Small molecules in chicken lungs 12 hours after infection with virulent Newcastle disease virus (negative-mode HILIC LC-MS)

Specific-pathogen-free chickens were infected with Herts/33, a velogenic (highly virulent) strain of Newcastle disease virus, and their lungs were collected 12 hours later. Newcastle disease virus is an avian paramyxovirus (Avian orthoavulavirus 1) whose virulent strains cause acute respiratory, nervous and systemic disease in poultry. Lung extracts were profiled by untargeted HILIC mass spectrometry in negative ion mode.

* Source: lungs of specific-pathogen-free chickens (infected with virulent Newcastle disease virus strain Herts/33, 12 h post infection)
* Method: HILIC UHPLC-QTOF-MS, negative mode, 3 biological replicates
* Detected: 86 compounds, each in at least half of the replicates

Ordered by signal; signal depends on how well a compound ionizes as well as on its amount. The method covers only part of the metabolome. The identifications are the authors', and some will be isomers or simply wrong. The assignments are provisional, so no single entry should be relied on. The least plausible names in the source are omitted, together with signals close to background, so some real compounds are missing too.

* Palmitic acid
* Arachidonic acid
* Linoleic acid
* Oleic acid
* myo-Inositol
* Hypoxanthine
* Stearic acid
* Inosine
* Lactic acid
* Dihomo-gamma-linolenic acid
* Glutamic acid
* Myristic acid
* Palmitoleic acid
* Cysteinesulfinic acid
* Adrenic acid
* Anserine
* Uracil
* Carnosine
* Docosahexaenoic acid
* FA 22:5
* Cholesterol sulfate
* IMP
* Uric acid
* Lauric acid
* FA 20:2
* Pyroglutamic acid
* UMP
* Xanthine
* Glycerophosphoethanolamine
* Pantothenic acid
* EPA
* Malic acid
* Leucine
* UDP-N-acetylglucosamine
* FA 20:1
* Ketoleucine
* Thymidine
* Tyrosine
* Phosphoethanolamine
* Alanine
* Pyruvic acid
* Deoxyuridine
* Phenylalanine
* Threonine
* Proline
* Glycerol 3-phosphate
* Tryptophan
* Valine
* GMP
* ADP
* CMP
* LPE 16:0
* Glycine
* Adenine
* CDP-ethanolamine
* Serine
* Asparagine
* N-Acetylglutamic acid
* Succinic acid
* 3-Phosphoglyceric acid
* Glutathione
* Glutamine
* Allantoin
* Nicotinamide
* PA 16:0_18:2
* Deoxyinosine
* 3-Hydroxy-3-methylglutaric acid
* 3-Hydroxybutyric acid
* CMP-N-acetylneuraminic acid
* Glutaric acid
* S-Adenosylhomocysteine
* N6-Acetyllysine
* N-Acetylalanine
* CAR 2:0
* CDP-choline
* Glutathione disulfide
* Glucuronic acid
* NMN
* Ribose
* Adenosine
* AICAR
* Xanthosine
* Adenylosuccinic acid
* 2-Hydroxyglutaric acid
* Fructose 1,6-bisphosphate
* Phosphoenolpyruvic acid

Palmitic, arachidonic, linoleic and oleic acid dominate, with myo-inositol, hypoxanthine and inosine next. Cysteinesulfinic acid, an intermediate of cysteine oxidation toward taurine, ranks among the more intense signals. The tissue contains blood, which contributes part of the signal.